Metabolites detected in whole mouse hearts by negative-mode HILIC LC-MS/MS

Whole hearts were taken from male C57BL/6 mice that were either sedentary or had swum to exhaustion daily for one week. The hearts were rinsed, frozen and extracted with aqueous methanol-acetonitrile. Metabolites were separated by hydrophilic interaction chromatography and detected as negative ions, with identities matched to authentic standards by accurate mass and MS/MS spectra. The list pools names from both groups.

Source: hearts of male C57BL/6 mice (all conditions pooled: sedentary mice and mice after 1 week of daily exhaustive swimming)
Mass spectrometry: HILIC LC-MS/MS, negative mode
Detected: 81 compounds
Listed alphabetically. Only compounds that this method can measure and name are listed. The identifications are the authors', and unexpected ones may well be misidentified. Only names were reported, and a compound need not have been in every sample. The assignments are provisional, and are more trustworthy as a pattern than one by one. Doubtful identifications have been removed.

1,5-Anhydroglucitol; 2-Hydroxyglutaric acid; 2-Phosphoglyceric acid; 3-Hydroxybutyric acid; ADP; alpha-Tocopherol; Arachidonic acid; Asparagine; Aspartic acid; Carnitine; Carnosine; CDP-ethanolamine; Cer 36:2;O2; Citric acid; CMP; Docosahexaenoic acid; FA 18:3; FA 20:1; Glutamic acid; Glutamine; Glutathione disulfide; Glycerophosphoethanolamine; Glycerophosphoric acid.
GMP; IMP; Inosine; Isoleucine; Lactic acid; Lauric acid; Linoleic acid; LPE 16:0; LPE 18:0; LPE 18:2; Malic acid; Mannose; Methionine; Methionine sulfoxide; myo-Inositol; Myristic acid; N-Acetylaspartic acid; N-Acetylaspartylglutamic acid; N-Acetylneuraminic acid; N-Glycolylneuraminic acid; Oleic acid; PA 16:0_18:1; Palmitic acid.
Palmitoleic acid; Pantothenic acid; PE 16:0_20:4; PE 18:0_18:2; PE P-16:0/20:4; PE P-16:0/22:6; PE P-18:1/22:6; Pentadecanoic acid; PG 16:0_18:2; Phenylalanine; Phosphoenolpyruvic acid; PI 34:2; PI 36:4; PI 38:4; PI 38:6; PI 40:6; Proline; PS 18:0_20:4; Pseudouridine; Pyruvic acid; Ribose; Ribulose 5-phosphate; Sedoheptulose 7-phosphate.
Serine; Succinic acid; Taurine; Threonine; UDP-glucuronic acid; UDP-N-acetylglucosamine; UMP; Uracil; Uric acid; Uridine; Xanthine; Xanthosine.

Intermediates of glycolysis, the citric acid cycle and the pentose phosphate pathway appear alongside nucleotides and the dipeptide carnosine, as expected for energy-demanding heart muscle. Many free fatty acids and phospholipids are included, among them plasmalogen ethanolamine species with arachidonate or docosahexaenoate chains. Whole hearts retain some blood, so part of what is detected may come from blood rather than the heart muscle itself.